# Positive-mode lipids of Emiliania huxleyi BOF92 six hours after EhV99B1 infection

The coccolithophore Emiliania huxleyi is infected by EhV, a large double-stranded DNA virus that redirects host lipid metabolism during its lytic cycle. Strain BOF92 cultures were sampled six hours after inoculation with EhV99B1 at about one virus particle per cell. Lipids were profiled by reverse-phase liquid chromatography–mass spectrometry in positive ion mode, covering diacyl- and triacylglycerols, galactolipids and phosphatidylcholines.

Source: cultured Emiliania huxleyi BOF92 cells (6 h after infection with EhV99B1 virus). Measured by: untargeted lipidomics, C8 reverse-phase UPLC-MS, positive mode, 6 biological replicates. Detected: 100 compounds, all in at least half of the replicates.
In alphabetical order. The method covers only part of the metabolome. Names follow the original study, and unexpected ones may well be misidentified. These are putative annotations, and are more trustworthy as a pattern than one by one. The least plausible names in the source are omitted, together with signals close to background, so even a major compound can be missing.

DG 14:0_18:1
DG 14:0_18:2
DG 14:0_22:6
DG 16:0_16:0
DG 16:0_22:6
DG 16:1_18:1
DG 18:1_18:2
DG 18:1_22:6
DG 18:2_18:2
DG 18:2_18:3
DG 18:2_18:4
DG 18:2_22:6
DG 18:3_18:3
DG 18:3_18:4
DG 18:4_18:4
DG 18:4_22:6
DG 22:6_22:6
MGDG 14:0_16:1
MGDG 14:0_18:1
MGDG 14:0_18:2
MGDG 14:0_18:3
MGDG 14:0_18:4
MGDG 14:0_18:5
MGDG 14:0_22:6
MGDG 16:1_18:5
MGDG 18:1_18:3
MGDG 18:1_18:4
MGDG 18:3_22:6
MGDG 18:4_18:4
MGDG 18:4_18:5
MGDG 18:4_22:6
MGDG 18:5_22:6
MGDG 22:5_22:6
MGDG 22:6_22:6
PC 14:0_16:0
PC 16:0_16:0
PC 16:0_16:1
PC 16:0_18:1
PC 16:0_18:2
PC 16:0_22:6
PC 18:1_18:2
PC 18:1_22:6
PC 18:2_18:3
PC 18:2_22:6
PC 18:3_22:6
PC 18:4_22:6
PC 20:5_22:6
PC 22:6_22:6
TG 14:0_14:0_18:1
TG 14:0_14:0_18:3
TG 14:0_14:0_18:4
TG 14:0_14:0_22:6
TG 14:0_16:0_18:1
TG 14:0_16:0_22:6
TG 14:0_16:1_16:1
TG 14:0_16:1_22:6
TG 14:0_18:1_18:2
TG 14:0_18:1_18:3
TG 14:0_18:2_18:3
TG 14:0_18:2_18:4
TG 14:0_18:2_22:6
TG 14:0_18:3_18:4
TG 14:0_18:4_18:4
TG 14:0_22:6_22:6
TG 16:0_16:0_16:0
TG 16:0_16:0_18:1
TG 16:0_16:1_16:1
TG 16:0_16:1_18:1
TG 16:0_18:1_18:1
TG 16:0_18:1_18:2
TG 16:0_18:1_18:3
TG 16:0_18:1_18:4
TG 16:0_18:1_22:6
TG 16:0_18:3_22:6
TG 16:0_18:4_22:6
TG 16:0_22:6_22:6
TG 16:1_16:1_16:1
TG 16:1_18:1_22:6
TG 16:1_18:4_18:4
TG 16:1_18:4_22:6
TG 18:1_18:1_18:1
TG 18:1_18:1_18:2
TG 18:1_18:1_22:6
TG 18:1_18:2_18:2
TG 18:1_18:2_18:4
TG 18:1_18:3_22:6
TG 18:1_18:4_20:5
TG 18:1_18:4_22:6
TG 18:1_22:6_22:6
TG 18:2_18:4_18:4
TG 18:2_18:4_22:6
TG 18:2_22:6_22:6
TG 18:3_18:3_18:3
TG 18:3_18:3_22:6
TG 18:3_18:4_18:4
TG 18:3_18:4_22:6
TG 18:3_22:6_22:6
TG 18:4_18:4_22:6
TG 18:4_20:5_22:6
TG 22:6_22:6_22:6

The galactolipid MGDG appears with 18:4 and 18:5 chains typical of haptophyte chloroplasts. Triacylglycerols, the storage lipids, frequently pair 14:0 with polyunsaturated 18:4 or 22:6 chains.